== Urinary NAD metabolites in Parkinson's disease after four weeks of nicotinamide riboside compared with placebo ==

In a randomised, double-blind trial, people with Parkinson's disease took either nicotinamide riboside (1500 mg twice daily) or placebo for four weeks, and urine collected at the final visit was compared between arms. Nicotinamide riboside feeds NAD+ synthesis. The nicotinamide released when NAD is consumed is eliminated mainly after methylation, a step that uses S-adenosylmethionine as the methyl donor, and subsequent oxidation.

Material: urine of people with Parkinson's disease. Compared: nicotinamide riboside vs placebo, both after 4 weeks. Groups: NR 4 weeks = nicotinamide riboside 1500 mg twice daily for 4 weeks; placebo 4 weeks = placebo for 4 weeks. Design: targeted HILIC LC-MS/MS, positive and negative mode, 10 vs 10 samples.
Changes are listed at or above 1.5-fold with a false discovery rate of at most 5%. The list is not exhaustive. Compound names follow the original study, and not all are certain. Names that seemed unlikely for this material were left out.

Of 14 compounds compared, 6 were higher and none lower in “NR 4 weeks” than in “placebo 4 weeks”.

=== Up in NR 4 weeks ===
Nicotinic acid riboside: 210-fold, 9/10 agree; Nicotinamide N-oxide: 32-fold, 9/10 agree; N1-Methyl-2-pyridone-5-carboxamide: 31-fold, 10/10 agree; N1-Methyl-4-pyridone-3-carboxamide: 16-fold, 10/10 agree; 1-Methylnicotinamide: 15-fold, 10/10 agree; Nicotinamide: 3.9-fold, 9/10 agree.

Nicotinic acid riboside shows the largest difference between arms, followed by the nicotinamide clearance products nicotinamide N-oxide, the two methyl-pyridone carboxamides and 1-methylnicotinamide. Nicotinamide itself is raised only a few-fold. The two arms did not differ in this way at baseline.